# Homoarginine

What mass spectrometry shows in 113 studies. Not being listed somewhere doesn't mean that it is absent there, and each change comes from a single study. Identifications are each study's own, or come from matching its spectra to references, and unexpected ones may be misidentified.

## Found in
  blood plasma (Homo sapiens) — 20 studies
  blood serum (Homo sapiens) — 20 studies
  blood serum (Mus musculus) — 9 studies
  urine (Homo sapiens) — 7 studies
  liver (Mus musculus) — 6 studies
  feces (Homo sapiens) — 4 studies
  blood serum (Rattus norvegicus) — 3 studies
  blood plasma (Bos taurus) — 2 studies
  blood serum (Gallus gallus) — 2 studies
  breast milk (Homo sapiens) — 2 studies
  blood plasma (Mus musculus) — 2 studies
  feces (Mus musculus) — 2 studies
  gastrocnemius muscle (Mus musculus) — 2 studies
  milk (Bos taurus) — 1 study
  blood serum (Bos taurus) — 1 study
  blood plasma (Canis lupus familiaris) — 1 study
  blood serum (Capra hircus) — 1 study
  uterus (Capra hircus) — 1 study
  blood serum (Felis catus) — 1 study
  blood plasma (Gallus gallus) — 1 study
  blood plasma (Gallus gallus with Mycoplasma synoviae) — 1 study
  cecum (Gallus gallus) — 1 study
  HEK293 cells (Homo sapiens) — 1 study
  liver (Homo sapiens) — 1 study
  colostrum (Homo sapiens) — 1 study
  monocytes (Homo sapiens) — 1 study
  bronchial epithelial lining fluid (Homo sapiens) — 1 study
  sputum (Homo sapiens) — 1 study
  Ramos cells (Homo sapiens) — 1 study
  patient-derived xenograft tumor (Homo sapiens with Mus musculus) — 1 study
  meconium (Homo sapiens) — 1 study
  MCF-7 cells (Homo sapiens) — 1 study
  MDA-MB-231 cells (Homo sapiens) — 1 study
  follicular fluid (Homo sapiens) — 1 study
  Panc 10.05 cells (Homo sapiens) — 1 study
  lung (Mus musculus with Aspergillus fumigatus) — 1 study
  heart left ventricle (Mus musculus) — 1 study
  intestine (Mus musculus) — 1 study
  colorectal tumor (Mus musculus) — 1 study
  lung (Mus musculus) — 1 study
  gut contents (Mus musculus) — 1 study
  lens (Mus musculus) — 1 study
  skeletal muscle (Mus musculus) — 1 study
  embryonic stem cells (Mus musculus) — 1 study
  placenta (Mus musculus) — 1 study
  fetal serum (Mus musculus) — 1 study
  cerebral cortex (Mus musculus) — 1 study
  brain (Mus musculus) — 1 study
  heart (Mus musculus) — 1 study
  quadriceps muscle (Mus musculus) — 1 study
  blood plasma (Ovis aries) — 1 study
  blood plasma (Rattus norvegicus) — 1 study
  cecal content (Rattus norvegicus) — 1 study
  liver (Rattus norvegicus) — 1 study
  kidney (Rattus norvegicus) — 1 study
  blood serum (Sus scrofa) — 1 study
  blood plasma (Sus scrofa) — 1 study
  heart (Sus scrofa) — 1 study

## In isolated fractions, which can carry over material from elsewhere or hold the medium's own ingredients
  MSIE cells, culture medium (Mus musculus) — 1 study

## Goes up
  rheumatoid arthritis responding to TNF inhibitors vs healthy [blood plasma of adults]: 1.8x (n=10)
  12 months vs 6 months, vaginally delivered non-allergic infants [feces of human infants at risk of allergy]: 1.7x (n=39)
  tetracycline vs saline [liver of male ICR mice]: 1.8x (n=7)
  high-fat diet vs standard diet, wild type [skeletal muscle of adult male C57BL/6J mice]: 2.4x (n=5)

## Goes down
  acute GVHD onset vs no GVHD (day 90), allogeneic stem cell transplant recipients [human EDTA blood plasma from adults in HLA-identical sibling stem cell transplant pairs]: 1.7x (n=26)
  transplant recipients at acute GVHD onset vs healthy sibling donors [human EDTA blood plasma from adults in HLA-identical sibling stem cell transplant pairs]: 2.7x (n=26)
  diabetic kidney disease vs controls [fasting blood serum from adults]: 2x (n=8)
  podophyllotoxin (20 mg/kg/day) vs control [serum of Sprague-Dawley rats]: 3.5x (n=7)
  calorie restriction in two meals (fasted overnight) vs ad libitum feeding (not fasted) [blood serum of 87-week-old female C57BL/6J mice]: 2.6x (n=8)
  8 h time-restricted feeding (fasted overnight) vs ad libitum feeding (not fasted) [blood serum of 87-week-old female C57BL/6J mice]: 1.8x (n=7)
  Faecalibacterium prausnitzii plus Peptostreptococcus stomatis vs no bacterial intervention [colorectal tumours of AOM/DSS-treated female C57BL/6J mice]: 1.6x (n=3)
  ERRα knockout vs wild type [hearts of 15-week-old male FVB mice]: 1.5x (n=8)
  high-fat high-sucrose diet vs low-fat low-sucrose diet [liver of C57BL/6 mice]: 1.6x (n=8)